Metabolite changes in Leishmania mexicana axenic amastigotes exposed to the fungal sesquiterpene HD871-1

Axenic amastigotes of Leishmania mexicana, a culture form resembling the parasite stage that lives inside host macrophages, were grown at 32 °C and exposed for 36 hours to HD871-1 or to the DMSO vehicle. HD871-1 is an oxidised bisabolane sesquiterpene isolated from a fungal extract library by screening and fractionation for antileishmanial activity. Its concentration was chosen from time-to-death estimates, so treated parasites were on a path to dying. Trypanothione, a glutathione–spermidine conjugate found only in trypanosomatids, takes the place of glutathione as these parasites' main thiol for redox defence.

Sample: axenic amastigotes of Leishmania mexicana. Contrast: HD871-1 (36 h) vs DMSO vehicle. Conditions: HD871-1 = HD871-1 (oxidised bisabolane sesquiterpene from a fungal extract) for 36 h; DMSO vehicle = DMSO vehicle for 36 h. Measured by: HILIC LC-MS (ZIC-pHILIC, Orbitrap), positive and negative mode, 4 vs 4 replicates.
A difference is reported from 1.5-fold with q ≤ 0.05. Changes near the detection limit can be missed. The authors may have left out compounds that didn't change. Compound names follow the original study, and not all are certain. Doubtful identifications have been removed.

Of 11 compounds tested, 4 were higher and 7 lower in “HD871-1” than in “DMSO vehicle”.

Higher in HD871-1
compound	fold_change	replicates_agreeing
dGMP	4.4×	4/4
dTMP	4×	4/4
dAMP	3.2×	4/4
dCMP	3×	4/4

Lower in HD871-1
metabolite	fold_change	replicates_agreeing
Dihydroorotic acid	15×	4/4
Orotic acid	8.1×	4/4
Trypanothione	6.5×	4/4
Glutathione	2.7×	4/4
dTDP	2.7×	4/4
Trypanothione disulfide	2.3×	4/4
dADP	2.1×	4/4

Two intermediates of de novo pyrimidine synthesis, dihydroorotic acid and orotic acid, are strongly lower in treated parasites, while the four deoxynucleoside monophosphates are all higher and dTDP and dADP are lower. The parasite thiol pool also falls, with trypanothione, its disulfide and glutathione all reduced. Because the treated cells were dying, some of these shifts may reflect general loss of viability and not a specific target.